== Cecal metabolites in mice fed a high-fat diet versus chow under a normal light cycle (Mus musculus, negative-mode LC-MS) ==

Male C57BL/6J mice were kept on a regular 12-hour light/12-hour dark cycle and fed either grain-based chow or a purified diet with 60% of calories from fat for 10 weeks, a standard model of diet-induced obesity and fatty liver. Cecal contents, which reflect both the diet and the activity of gut bacteria, were profiled by untargeted reverse-phase LC-MS in negative ion mode. The purified diet differs from chow in fibre and plant-derived compounds as well as in fat.

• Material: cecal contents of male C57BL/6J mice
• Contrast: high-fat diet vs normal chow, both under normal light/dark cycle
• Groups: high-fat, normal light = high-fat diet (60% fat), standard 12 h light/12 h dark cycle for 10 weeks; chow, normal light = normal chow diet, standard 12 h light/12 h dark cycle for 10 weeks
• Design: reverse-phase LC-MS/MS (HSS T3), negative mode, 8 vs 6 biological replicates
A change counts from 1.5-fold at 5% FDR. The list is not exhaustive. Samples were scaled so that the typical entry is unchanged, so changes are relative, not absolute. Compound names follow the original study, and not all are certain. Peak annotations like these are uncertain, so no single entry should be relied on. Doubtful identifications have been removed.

Of 133 compounds compared, 32 were higher and 39 lower in “high-fat, normal light” than in “chow, normal light”.

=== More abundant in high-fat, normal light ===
Indolelactic acid: 32×, 8/8 agree; Arginine: 14×, 8/8 agree; Taurocholic acid: 13×, 7/8 agree; Lys-Glu: 12×, 8/8 agree; Glu-Val: 11×, 8/8 agree; Val-Val: 11×, 8/8 agree; Gln-Leu: 9.7×, 8/8 agree; Tyr-Leu: 9.2×, 8/8 agree; Leu-Thr: 9.1×, 8/8 agree; Leu-Trp: 8.4×, 8/8 agree; Ile-Gln: 7.9×, 7/8 agree; Phe-Thr: 7.5×, 8/8 agree; Ile-Thr: 6.9×, 8/8 agree; Biotin: 6.8×, 7/8 agree; Leu-Ala: 6.8×, 8/8 agree; Tyr-Val: 6.5×, 8/8 agree; Leu-Val: 6×, 8/8 agree; Tryptophan: 4.6×, 8/8 agree; Thr-Ile: 4.4×, 8/8 agree.
Glu-Phe: 4.2×, 8/8 agree; Ile-Asn: 4.2×, 7/8 agree; Met-Ala: 4.2×, 8/8 agree; Palmitic acid: 3.6×, 8/8 agree; Ile-Phe: 3.3×, 7/8 agree; Leucine: 3.3×, 8/8 agree; Gly-Phe: 3.2×, 7/8 agree; Asp-Leu: 3.1×, 7/8 agree; 2-Hydroxyisocaproic acid: 2.6×, 7/8 agree; Phenylalanine: 2.6×, 8/8 agree; Phe-Asp: 2×, 7/8 agree; Ile-Val: 1.9×, 8/8 agree; Threonine: 1.8×, 8/8 agree.

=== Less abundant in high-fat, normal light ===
Equol: 70×, 8/8 agree; 2-Oxoglutaric acid: 46×, 8/8 agree; 9,10-DiHOME: 40×, 8/8 agree; Dihydrodaidzein: 34×, 8/8 agree; 4-Hydroxyphenylpyruvic acid: 20×, 8/8 agree; Daidzein: 19×, 8/8 agree; 5-Hydroxyindoleacetic acid: 12×, 8/8 agree; 12alpha-Hydroxy-3-oxo-5beta-cholanoic acid: 7.7×, 8/8 agree; Ketoleucine: 6.3×, 8/8 agree; Kynurenine: 6.1×, 8/8 agree; N-Acetylleucine: 5.4×, 8/8 agree; 2'-Deoxyinosine: 5.2×, 8/8 agree; Suberic acid: 4.8×, 8/8 agree; Deoxyuridine: 4.8×, 8/8 agree; Sebacic acid: 4.4×, 8/8 agree; N-Acetyltryptophan: 4.3×, 8/8 agree; Glutaric acid: 4.2×, 8/8 agree; Xanthosine: 4.1×, 8/8 agree; Kynurenic acid: 3.6×, 8/8 agree; Azelaic acid: 3.5×, 8/8 agree; 3-Oxocholic acid: 3.4×, 8/8 agree; Lithocholic acid: 3.3×, 8/8 agree.
4-Hydroxybenzaldehyde: 3×, 8/8 agree; 12-Ketolithocholic acid: 2.9×, 8/8 agree; Glyceric acid: 2.8×, 8/8 agree; 2-Hydroxyglutaric acid: 2.7×, 8/8 agree; Malic acid: 2.7×, 7/8 agree; Genistein: 2.6×, 8/8 agree; Thymidine: 2.5×, 7/8 agree; Tetradecanedioic acid: 2.5×, 8/8 agree; Xanthine: 2.4×, 8/8 agree; N-Acetylglutamic acid: 2.3×, 8/8 agree; Pantothenic acid: 2.1×, 8/8 agree; Pyruvic acid: 2×, 8/8 agree; N-Acetylaspartic acid: 1.9×, 8/8 agree; Thymine: 1.8×, 8/8 agree; Adenosine: 1.8×, 8/8 agree; 4-Pyridoxic acid: 1.7×, 8/8 agree; Murideoxycholic acid: 1.7×, 8/8 agree.

Many short dipeptides, together with free tryptophan, leucine and phenylalanine, are higher with the high-fat diet, while soy isoflavones and their bacterial products (equol, daidzein, dihydrodaidzein, genistein) fall, most of them steeply. This fall reflects the lack of soy in the purified diet rather than its fat content. Conjugated taurocholic acid rises, whereas several bacterially modified bile acids such as lithocholic and 12-ketolithocholic acid are lower.